# Prostaglandin E1

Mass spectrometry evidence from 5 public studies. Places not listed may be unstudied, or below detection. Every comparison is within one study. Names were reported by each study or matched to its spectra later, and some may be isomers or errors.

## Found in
* seminal plasma (Homo sapiens)  2 studies
* lung (Mus musculus)  1 study
* colon (Mus musculus)  1 study
* bronchoalveolar lavage fluid (Mus musculus)  1 study
* bronchoalveolar lavage fluid (Mus musculus with Influenza A virus)  1 study

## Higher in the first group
* influenza PR8 infection (day 9) vs PBS mock, in bronchoalveolar lavage fluid of C57BL/6 mice: 5.8-fold (n=5)
* influenza PR8 infection (day 11) vs PBS mock (day 11), in bronchoalveolar lavage fluid of C57BL/6 mice: 8.5-fold (n=5)